== Small molecules detected in feces of adolescents (negative-ion LC-MS) ==

Stool was collected from 12–15-year-old schoolchildren who were healthy, had dental caries with obesity, or had caries, obesity and a psychological disorder. Methanol extracts were analysed by untargeted reverse-phase LC-MS in negative-ion mode. The list covers names detected across all groups taken together, with no amounts. Fecal metabolites come from diet, the host and the gut microbiota.

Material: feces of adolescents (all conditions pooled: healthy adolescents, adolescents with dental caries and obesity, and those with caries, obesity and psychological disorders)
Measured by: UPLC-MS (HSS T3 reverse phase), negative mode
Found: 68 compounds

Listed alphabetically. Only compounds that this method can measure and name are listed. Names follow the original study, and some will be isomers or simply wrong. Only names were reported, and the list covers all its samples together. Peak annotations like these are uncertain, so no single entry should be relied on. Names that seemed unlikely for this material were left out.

1,7-Dimethyluric acid; 2-Hydroxycaproic acid; 2-Hydroxyglutaric acid; 2-Hydroxyvaleric acid; 3-(3-Hydroxyphenyl)propanoic acid; 4-Pyridoxic acid; 5-Hydroxyindoleacetic acid; 7-Ketodeoxycholic acid; 7-Ketolithocholic acid; 7-Methyluric acid; Ala-Ile; Ala-Tyr; Ala-Val; Aspartic acid; Azelaic acid; Benzoic acid; Cholic acid; Citric acid; Diaminopimelic acid; Gln-Ser; Gln-Val; Glu-Ala; Glu-Leu; Glu-Val; Glutaric acid; Glycocholic acid.
Guanosine; Ile-His; Ile-Met; Ile-Phe; Ile-Tyr; Indolelactic acid; Indoxyl sulfate; Inosine; Ketoleucine; Leu-Ala; Leu-Gln; Leu-Val; LPE 16:0; LPE 18:0; LPE 18:1; LPE 18:2; Lys-Ile; Malic acid; Met-Ile; Met-Leu; Met-Val; N-Acetylaspartic acid; N-Acetylglutamic acid; N-Acetylleucine; N-Acetyltryptophan; Nicotinic acid.
Pantothenic acid; Phe-Leu; Phenol sulfate; Phenylacetylglutamine; Pimelic acid; Quinic acid; Suberic acid; Tyr-Ser; Uric acid; Val-Gly; Val-Ile; Val-Lys; Val-Met; Xanthine; Xanthosine; Xylose.

Primary and modified bile acids appear, including cholic, glycocholic, 7-ketodeoxycholic and 7-ketolithocholic acid, the keto forms being products of gut bacteria. Diaminopimelic acid, a bacterial cell-wall component, and microbial aromatic products such as indolelactic and 3-(3-hydroxyphenyl)propanoic acid are also reported. Caffeine-derived methyluric acids and quinic acid reflect diet.